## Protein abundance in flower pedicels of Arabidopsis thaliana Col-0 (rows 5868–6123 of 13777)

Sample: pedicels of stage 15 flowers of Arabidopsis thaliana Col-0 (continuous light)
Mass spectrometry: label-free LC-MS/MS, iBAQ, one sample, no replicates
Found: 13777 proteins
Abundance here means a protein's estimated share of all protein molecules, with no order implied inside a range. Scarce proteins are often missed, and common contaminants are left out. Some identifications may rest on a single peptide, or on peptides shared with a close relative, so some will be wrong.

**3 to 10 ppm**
AAAS, Aladin
ABCC8, ABC transporter C family member 8
ADF5, Actin-depolymerizing factor 5
ADT1, Arogenate dehydratase/prephenate dehydratase 1, chloroplastic
AOX1A, Ubiquinol oxidase 1a, mitochondrial
AOX1B, Ubiquinol oxidase 1b, mitochondrial
APT2, Adenine phosphoribosyltransferase 2
ARID6, AT-rich interactive domain-containing protein 6
ARP3, Actin-related protein 3
ASK10, Shaggy-related protein kinase kappa
At1g02020, Nitroreductase family protein
At1g04990, Zinc finger CCCH domain-containing protein 3
At1g06070, BZIP domain-containing protein
At1g08530, Chitinase-like protein
At1g09290, Uncharacterized protein At1g09290
At1g12500, Probable sugar phosphate/phosphate translocator At1g12500
At1g15410, Uncharacterized protein At1g15410
At1g15480, Pentatricopeptide repeat-containing protein At1g15480, mitochondrial
At1g16960, DC-UbP/UBTD2 N-terminal domain-containing protein
At1g18720, At1g18720/F6A14_17
At1g19430, Probable methyltransferase PMT28
At1g22180, CRAL-TRIO domain-containing protein
At1g26170, ARM repeat superfamily protein
At1g27900, Probable pre-mRNA-splicing factor ATP-dependent RNA helicase DEAH4
At1g30760, Monolignol oxidoreductase AtBBE-like 13
At1g31760, DM2 domain-containing protein
At1g32730, Electron carrier/iron ion-binding protein
At1g33270, Patatin
At1g36320, Uncharacterized protein
AT1G50120
At1g51540, At1g51540
At1g52370, Large ribosomal subunit protein uL22c
At1g55360, Uncharacterized protein At1g55360
At1g55450, S-adenosyl-L-methionine-dependent methyltransferases superfamily protein
At1g56145, non-specific serine/threonine protein kinase
At1g58110, Basic-leucine zipper (BZIP) transcription factor family protein
At1g66080, Uncharacterized protein
At1g67050, Uncharacterized protein
At1g67325, RanBP2-type zinc finger protein At1g67325
At1g73390, At1g73390
At1g75980, Single hybrid motif superfamily protein
At1g77260, Probable methyltransferase PMT10
At1g77840, Probable eukaryotic translation initiation factor 5-2
At1g78800, Alpha-1,3/1,6-mannosyltransferase ALG2
At2g01220, Uncharacterized protein At2g01220
At2g01410, NHL domain-containing protein
At2g03270, DNA helicase
At2g03480, Probable methyltransferase PMT5
At2g04650, Uncharacterized protein
At2g04865, Protein MAIN-LIKE 2
At2g10950, BSD domain-containing protein
At2g16660, (thale cress) hypothetical protein
At2g18245, Alpha/beta-Hydrolases superfamily protein
At2g20550, AT2G20550 protein
At2g24860, At2g24860/F27C12.22
At2g25270, Uncharacterized protein At2g25270
At2g25520, Probable sugar phosphate/phosphate translocator At2g25520
At2g25730, Zinc finger FYVE domain protein
At2g25910, 3'-5' exonuclease domain-containing protein / K homology domain-containing protein / KH domain-containing protein
At2g26340, Expressed protein
At2g28310, Trimethylguanosine synthase (DUF707)
At2g29310, Tropinone reductase homolog At2g29310
At2g32150, Haloacid dehalogenase-like hydrolase (HAD) superfamily protein
At2g32170, Uncharacterized protein At2g32170
At2g32640, Uncharacterized protein At2g32640
At2g35800, EF-hand domain-containing protein
At2g36360, AT2G36360 protein
At2g37680, Glucose-induced degradation-like protein
At2g42230, TBCC domain-containing protein 1
At2g43235, Phosphoribosylformylglycinamidine synthase
At2g44730, Alcohol dehydrogenase transcription factor Myb/SANT-like family protein
At3g01790, At1g01640
At3g01920, Threonylcarbamoyl-AMP synthase
At3g03060, AAA+ ATPase domain-containing protein
AT3G13180
At3g16150, Probable isoaspartyl peptidase/L-asparaginase 2
At3g18230, Uncharacterized protein At3g18230
At3g24190, AT3g24190/MUJ8_17
At3g42950, Polygalacturonase
At3g47610, (thale cress) hypothetical protein
At3g49601, Pre-mRNA-splicing factor
At3g52170, DNA binding protein
At3g53650, Histone H2B.8
At3g55605, At3g55605
At3g60510, 3-hydroxyisobutyryl-CoA hydrolase-like protein 1, mitochondrial
At3g62240, Putative zinc-finger protein
At3g62330, Zinc knuckle (CCHC-type) family protein
At4g04980, Uncharacterized protein At4g04980
At4g10100, Molybdopterin synthase sulfur carrier subunit
At4g16510, YbaK/aminoacyl-tRNA synthetase-associated domain-containing protein
At4g16695, Transmembrane protein
At4g22000, (thale cress) hypothetical protein
At4g22530, S-adenosyl-L-methionine-dependent methyltransferases superfamily protein
At4g24290, MACPF domain-containing protein At4g24290
At4g26965, NADH dehydrogenase [ubiquinone] 1 alpha subcomplex subunit 12
At4g35560, Uncharacterized protein At4g35560
At4g37660, AT4g37660/F19F18_150
At5g05360, At5g05360
At5g06360, Ribosome biogenesis protein NSA2 homolog
At5g11640, Thioredoxin superfamily protein
At5g11910, Alpha/beta-Hydrolases superfamily protein
At5g11960, Probable magnesium transporter NIPA9
At5g13720, Uncharacterized protein At5g13720
At5g14460, tRNA pseudouridine(55) synthase
At5g16810, Protein kinase domain-containing protein
At5g17510, Glutamine-rich protein
At5g19680, Protein phosphatase 1 regulatory inhibitor subunit PPP1R7 homolog
AT5G23200
At5g26110, non-specific serine/threonine protein kinase
At5g26880, AGL26
At5g35740, X8 domain-containing protein
AT5G43460
At5g46030, Transcription elongation factor 1 homolog
At5g48490, Bifunctional inhibitor/plant lipid transfer protein/seed storage helical domain-containing protein
At5g52580, TBC1 domain family member 15
At5g65960, Uncharacterized protein
B''ALPHA, Serine/threonine protein phosphatase 2A regulatory subunit B''alpha
BHLH79, Transcription factor bHLH79
BHLH80, Transcription factor bHLH80
BIG1, Brefeldin A-inhibited guanine nucleotide-exchange protein 1
BRCC36A
BSH, Chromatin structure-remodeling complex protein BSH
BSK6, Serine/threonine-protein kinase BSK6
BZIP16, bZIP transcription factor 16
CAD8, Cinnamyl alcohol dehydrogenase 8
CALS12, Callose synthase 12
CALS2, Callose synthase 2
CID4, Polyadenylate-binding protein-interacting protein 4
CIPK8, CBL-interacting serine/threonine-protein kinase 8
CLPX1, CLP protease regulatory subunit CLPX1, mitochondrial
COPT5, Copper transporter 5
CPK8, Calcium-dependent protein kinase 8
CPN60A2, Chaperonin 60 subunit alpha 2, chloroplastic
CPSF30, 30-kDa cleavage and polyadenylation specificity factor 30
CRR7, Protein CHLORORESPIRATORY REDUCTION 7, chloroplastic
CSLB4, Cellulose synthase-like protein B4
CUV, Pre-mRNA-splicing factor ATP-dependent RNA helicase DEAH7
CYP82G1, Dimethylnonatriene synthase
DBR4, Double-stranded RNA-binding protein 4
DGP3, DAR GTPase 3, chloroplastic
DHFS, Dihydrofolate synthetase
DJ1E, DJ-1 protein homolog E
DTX35, Protein DETOXIFICATION 35
EB1A, Microtubule-associated protein RP/EB family member 1A
EDR2, Protein ENHANCED DISEASE RESISTANCE 2
ELF5A-1, Eukaryotic translation initiation factor 5A-1
ELP1, Elongator complex protein 1
EML, Embryogenesis-like protein
ENDO4, Endonuclease 4
ENY, Zinc finger protein ENHYDROUS
EPSIN3, Clathrin interactor EPSIN 3
ESD4, Ubiquitin-like-specific protease ESD4
ESP3, Pre-mRNA-splicing factor ATP-dependent RNA helicase DEAH1
EYA, Protein phosphatase EYA
FATB, Palmitoyl-acyl carrier protein thioesterase, chloroplastic
FBN5, Fibrillin-5, chloroplastic
FEN1, Flap endonuclease 1
FGT1, Protein FORGETTER 1
GALS1, Galactan beta-1,4-galactosyltransferase GALS1
GALT4, Hydroxyproline O-galactosyltransferase GALT4
GATA25, GATA transcription factor 25
GET1, Protein GET1
GHR1, LRR receptor-like serine/threonine-protein kinase GHR1
GPAT9, Glycerol-3-phosphate acyltransferase 9
GSTU7, Glutathione S-transferase U7
HMGB7, High mobility group B protein 7
HOS1, E3 ubiquitin-protein ligase HOS1
HSCB, Iron-sulfur cluster co-chaperone protein HscB homolog
HSL1, Receptor-like protein kinase HSL1
HY5, Transcription factor HY5
IDD5, Protein indeterminate-domain 5, chloroplastic
JMJ14, Lysine-specific demethylase JMJ14
KAS, 3-oxoacyl-[acyl-carrier-protein] synthase, mitochondrial
KIN14E, Kinesin-like protein KIN-14E
KINB1, SNF1-related protein kinase regulatory subunit beta-1
LCV2, Protein LIKE COV 2
LSM5, Sm-like protein LSM5
MCM4, DNA replication licensing factor MCM4
MED32, Mediator of RNA polymerase II transcription subunit 32
MENG, 2-phytyl-1,4-beta-naphthoquinone methyltransferase, chloroplastic
MFDX1, Adrenodoxin-like protein 1, mitochondrial
MGP4, UDP-D-xylose:L-fucose alpha-1,3-D-xylosyltransferase MGP4
MON1, Vacuolar fusion protein MON1 homolog
MTERF4, Transcription termination factor MTERF4, chloroplastic
MTR4, DExH-box ATP-dependent RNA helicase DExH9
NADK3, NADH kinase
NAT12, Nucleobase-ascorbate transporter 12
NAT3, Nucleobase-ascorbate transporter 3
NDT2, Nicotinamide adenine dinucleotide transporter 2, mitochondrial
NEDD1, Protein NEDD1
NFYC2, Nuclear transcription factor Y subunit C-2
NOB1, RNA-binding NOB1-like protein
NPF8.1, Protein NRT1/ PTR FAMILY 8.1
NRPB9A, DNA-directed RNA polymerases II, IV and V subunit 9A
NUDT11, Nudix hydrolase 11
NUP160, Nuclear pore complex protein NUP160
OBGL, GTP-binding protein OBGC, chloroplastic
OFUT29, O-fucosyltransferase 29
PAE9, Pectin acetylesterase 9
PANK1, Pantothenate kinase 1
PAO3, Polyamine oxidase 3
PAPS1, Nuclear poly(A) polymerase 1
PCMP-H38, Pentatricopeptide repeat-containing protein At5g48910
PDIL1-5, Protein disulfide isomerase-like 1-5
PDL2, Pterin-4-alpha-carbinolamine dehydratase 2, mitochondrial
PDLP5, Plasmodesmata-located protein 5
PDP3, PWWP domain-containing protein 3
PEL1, Protein PELOTA 1
PI4KA1, Phosphatidylinositol 4-kinase alpha 1
PMP22, Peroxisomal membrane protein PMP22
PNC1, Peroxisomal adenine nucleotide carrier 1
PP2A5, Serine/threonine-protein phosphatase PP2A-5 catalytic subunit
PPC6-7, Probable protein phosphatase 2C 73
PPD7, PsbP domain-containing protein 7, chloroplastic
PPR4, Pentatricopeptide repeat-containing protein At5g04810, chloroplastic
PRA1B6, PRA1 family protein B6
PUX11, Plant UBX domain-containing protein 11
QS, Quinolinate synthase, chloroplastic
RABA1F, Ras-related protein RABA1f
RBG4, Glycine-rich RNA-binding protein 4, mitochondrial
RBL, Protein RBL
RBM25, RNA-binding motif protein 25
RBOHD, Respiratory burst oxidase homolog protein D
RFS5, Probable galactinol--sucrose galactosyltransferase 5
RGLG4, E3 ubiquitin-protein ligase RGLG4
RH46, DEAD-box ATP-dependent RNA helicase 46
RH47, DEAD-box ATP-dependent RNA helicase 47, mitochondrial
RPA3A, Replication protein A 14 kDa subunit A
RPA3B, Replication protein A 14 kDa subunit B
RPT6B, 26S proteasome regulatory subunit 8 homolog B
RRP6L2, Protein RRP6-like 2
S-RBP11, Small RNA-binding protein 11, chloroplastic
SAE1A, SUMO-activating enzyme subunit 1A
SAP11, Zinc finger AN1 and C2H2 domain-containing stress-associated protein 11
SAP2, Zinc finger A20 and AN1 domain-containing stress-associated protein 2
SCC3, Sister-chromatid cohesion protein 3
SCPL19, Serine carboxypeptidase-like 19
SEC61G3, Protein transport protein Sec61 subunit gamma-3
SHH2, Protein SAWADEE HOMEODOMAIN HOMOLOG 2
SNL2, Paired amphipathic helix protein Sin3-like 2
SRF7, Protein STRUBBELIG-RECEPTOR FAMILY 7
SRF8, Protein STRUBBELIG-RECEPTOR FAMILY 8
SRT2, NAD-dependent protein deacylase SRT2
STKL1, Transcription factor STKL1
SUC4, Sucrose transport protein SUC4
SWEETIE, Protein SWEETIE
SYN4, Sister chromatid cohesion 1 protein 4
TOL6, TOM1-like protein 6
TRX1, Thioredoxin H1
UBP10, Ubiquitin carboxyl-terminal hydrolase 10
UGT74F2, UDP-glycosyltransferase 74F2
XTH9, Xyloglucan endotransglucosylase/hydrolase protein 9
XYLT, Beta-1,2-xylosyltransferase
YAK1, Dual specificity protein kinase YAK1 homolog
YLS8, Thioredoxin-like protein YLS8
ZFP2, Zinc finger protein 2